2-Furoylglycine

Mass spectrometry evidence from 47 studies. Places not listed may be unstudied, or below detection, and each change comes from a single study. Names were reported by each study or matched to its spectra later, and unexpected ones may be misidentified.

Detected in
blood plasma (Homo sapiens)	17 studies
urine (Homo sapiens)	13 studies
blood serum (Homo sapiens)	6 studies
blood serum (Mus musculus)	3 studies
breast milk (Homo sapiens)	2 studies
milk (Bos taurus)	1 study
colostrum (Homo sapiens)	1 study
skin (Homo sapiens)	1 study
fetal serum (Mus musculus)	1 study
blood serum (Rattus norvegicus)	1 study
urine (Rattus norvegicus)	1 study
blood serum (Sus scrofa)	1 study

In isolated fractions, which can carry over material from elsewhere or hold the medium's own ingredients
urine, extracellular vesicles (Homo sapiens)	1 study

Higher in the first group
EDTA blood plasma of adults | transplant recipients at acute GvHD onset vs healthy sibling donors | 2.1x (n=12)
blood serum of BALB/c mice | co-housed with pet store mice (4 weeks) vs specific pathogen-free, BALB/c | 1.8x (n=6)
urine (spot and 24-h) of adults in an inpatient feeding trial | ultra-processed diet vs unprocessed diet (2 weeks each, crossover) | 2.3x (n=20)

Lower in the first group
lyophilized dairy products made from cow's milk | yogurt (fermented) vs non-fermented milk | 1.8x (n=5)
skin biopsies from the lower leg of older human adults | chronic venous ulcer edge vs unwounded skin | 1.9x (n=9)